**Polar metabolites and small lipids annotated in human serum from septic patients and healthy controls**

Serum from peripheral venous blood of adults with sepsis and of healthy volunteers was extracted with cold methanol and profiled by untargeted liquid chromatography–high-resolution mass spectrometry. The study examined disturbed lipid metabolism in sepsis, a dysregulated host response to infection. This page gives the compounds annotated across all samples together, with no amounts.

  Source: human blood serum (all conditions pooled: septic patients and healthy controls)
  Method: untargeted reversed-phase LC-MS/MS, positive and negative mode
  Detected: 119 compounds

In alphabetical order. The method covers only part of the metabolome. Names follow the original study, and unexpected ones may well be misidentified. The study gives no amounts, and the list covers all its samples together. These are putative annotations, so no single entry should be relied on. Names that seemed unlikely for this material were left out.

  1,5-Anhydroglucitol
  1-Methylnicotinamide
  2-Hydroxy-3-methylbutyric acid
  2-Oxobutanoic acid
  3-Hydroxybutyric acid
  3-Methyl-2-oxovaleric acid
  4-Hydroxybenzoic acid
  4-Hydroxyphenyllactic acid
  7-Methylguanine
  7-Methylxanthine
  9-HODE
  Adenine
  Adenosine
  alpha-Linolenic acid
  Arginine
  Aspartic acid
  Azelaic acid
  Bilirubin
  Biliverdin
  Capric acid
  Caprylic acid
  CAR 2:0
  CAR 3:0
  Carnitine
  Chenodeoxycholic acid
  Cholesterol
  Cholesterol sulfate
  Cholic acid
  Citric acid
  CMPF
  Cortisol
  Creatinine
  Cystine
  Dehydroepiandrosterone sulfate
  FA 20:2
  gamma-Glu-Leu
  gamma-Linolenic acid
  Glu-Val
  Gluconic acid
  Glutaric acid
  Glyceric acid
  Glycine
  Glycodeoxycholic acid
  Guanidinosuccinic acid
  Hexadecanedioic acid
  Hippuric acid
  Histidine
  Hypoxanthine
  Indole-3-acetic acid
  Indoxyl sulfate
  Isobutyrylglycine
  Isovalerylglycine
  Kynurenic acid
  Kynurenine
  Lauric acid
  Leucine
  Linoleamide
  Lithocholic acid
  LPC 16:1
  LPC 17:0
  LPC 18:2
  LPC 22:5
  LPC O-16:1
  LPE 16:1
  LPE 18:0
  LPE 18:1
  LPE 20:4
  LPE 22:6
  LPI 18:1
  Methionine
  Myristic acid
  Myristoleic acid
  N-Acetylalanine
  N-Acetyltryptophan
  N1-Acetylspermidine
  N1-Methyl-2-pyridone-5-carboxamide
  N2,N2-Dimethylguanosine
  Nicotinamide
  Oleamide
  Oleic acid
  Oleoyl ethanolamide
  Ornithine
  p-Cresol sulfate
  Palmitamide
  Palmitoylethanolamide
  Pantothenic acid
  PC P-16:0_18:1
  PC P-16:0_22:5
  Pentadecanoic acid
  Phenylacetic acid
  Phenylacetylglutamine
  Phenylalanine
  Phenylpyruvic acid
  Pipecolic acid
  Piperine
  Pro-Hyp
  Proline
  Pseudouridine
  Pyroglutamic acid
  Pyruvic acid
  Retinol
  S1P
  Serine
  Sphinganine
  Stachydrine
  Stearoyl ethanolamide
  Suberic acid
  Taurine
  Taurocholic acid
  Taurodeoxycholic acid
  Tetradecanedioic acid
  Threonic acid
  Trimethylamine N-oxide
  Tryptophan
  Tyrosine
  Uric acid
  Uridine
  Urocanic acid
  Xanthine

The list spans amino acids, purine breakdown products such as hypoxanthine, xanthine and uric acid, bile acids, and tryptophan metabolites along the kynurenine pathway. It also includes compounds made or modified by gut microbes, such as indoxyl sulfate, p-cresol sulfate, phenylacetylglutamine, hippuric acid and trimethylamine N-oxide. Diet-derived compounds such as piperine, stachydrine and CMPF are also present. Septic patients and controls are pooled, so no difference between them can be read from this list.